## PI 37:5

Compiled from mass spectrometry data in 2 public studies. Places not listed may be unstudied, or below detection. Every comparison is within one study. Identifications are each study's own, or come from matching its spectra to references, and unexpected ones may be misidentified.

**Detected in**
* esophageal squamous cell carcinoma cells (Homo sapiens)  1 study
* ovary (Mytilus edulis)  1 study
* testis (Mytilus edulis)  1 study